Primary metabolites in shoots of well-watered wild-type Arabidopsis thaliana (Col-0) at the start of a drought time course

Arabidopsis thaliana Col-0 plants were grown on agar plates and then in soil, and were watered to field capacity before a water-withholding experiment. Their whole shoots were cut off, blotted, frozen and ground as baseline samples. Polar metabolites were measured by GC-TOF-MS after methoximation and silylation.

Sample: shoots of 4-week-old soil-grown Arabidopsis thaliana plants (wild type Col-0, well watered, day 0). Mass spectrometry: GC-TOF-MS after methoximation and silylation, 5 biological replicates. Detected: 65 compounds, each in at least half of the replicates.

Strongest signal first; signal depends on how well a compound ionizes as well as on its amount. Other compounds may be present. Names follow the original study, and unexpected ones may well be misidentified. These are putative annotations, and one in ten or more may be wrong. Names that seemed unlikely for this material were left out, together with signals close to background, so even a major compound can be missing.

  Fumaric acid
  Pyroglutamic acid
  Serine
  Proline
  Glutamic acid
  Ethanolamine
  Threonine
  Palmitic acid
  Glycine
  myo-Inositol
  Aspartic acid
  Glycerol
  Valine
  Malic acid
  Glucose
  Galactinol
  Dehydroascorbic acid
  GABA
  Phosphate
  Stearic acid
  Citric acid
  Leucine
  Alanine
  Sucrose
  Isoleucine
  Putrescine
  Isocitric acid
  Threonic acid
  Pyruvic acid
  Succinic acid
  Methionine
  Glutamine
  Phenylalanine
  Urea
  Benzyl alcohol
  Fructose
  Sinapic acid
  Glyceric acid
  Citramalic acid
  Asparagine
  beta-Alanine
  Lysine
  Glycolic acid
  Spermidine
  Benzoic acid
  Nicotinic acid
  Raffinose
  Erythritol
  Ornithine
  Maltose
  Erythronic acid
  4-Hydroxybenzoic acid
  Galactose
  Ribulose 5-phosphate
  4-Hydroxyproline
  Tryptophan
  Adenine
  Arginine
  2-Oxoglutaric acid
  Tyrosine
  Salicylic acid
  Histidine
  Uracil
  Ascorbic acid
  Glucose 6-phosphate

Fumaric acid dominates the list, in line with the known use of fumarate as a major carbon store in Arabidopsis leaves. Pyroglutamic acid comes next, but part of it forms from glutamine and glutamate during derivatization. Serine, proline and glutamate follow.